Barley mesophyll apoplastic fluid 24 h after infiltration with Xanthomonas translucens pv. translucens versus water

Barley cv. Morex leaves were infiltrated with Xanthomonas translucens pv. translucens, a barley-specific bacterial pathogen of the leaf intercellular spaces that causes water-soaked lesions, or with water as a mock control. After 24 hours, apoplastic fluid was extracted from the mesophyll by vacuum infiltration and centrifugation, and polar metabolites were derivatized and measured by gas chromatography–time-of-flight mass spectrometry. Metabolites in the fluid may derive from the host or from the bacteria growing there.

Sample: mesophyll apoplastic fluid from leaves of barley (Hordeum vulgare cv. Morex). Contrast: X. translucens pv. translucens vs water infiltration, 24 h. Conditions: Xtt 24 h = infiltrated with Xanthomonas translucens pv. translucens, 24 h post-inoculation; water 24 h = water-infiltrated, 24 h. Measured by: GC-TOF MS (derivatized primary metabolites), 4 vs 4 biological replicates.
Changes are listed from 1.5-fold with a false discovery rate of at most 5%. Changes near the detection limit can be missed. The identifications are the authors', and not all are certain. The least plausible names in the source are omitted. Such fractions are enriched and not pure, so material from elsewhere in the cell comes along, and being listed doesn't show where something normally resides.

Of 65 compounds tested, 5 were higher and 1 lower in “Xtt 24 h” than in “water 24 h”.

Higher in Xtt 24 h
- Glucose 6-phosphate  42x
- Citric acid  7.1x
- Aconitic acid  2.2x
- Adenine  1.9x
- Galacturonic acid  1.5x

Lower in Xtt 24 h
- Shikimic acid  2.5x

Glucose 6-phosphate shows by far the largest increase, with citric and aconitic acids and adenine also higher, while shikimic acid is lower. Because glucose 6-phosphate is normally confined to cells, its rise likely reflects bacterial cells in the fluid or leakage from infected host tissue rather than secretion into the apoplast.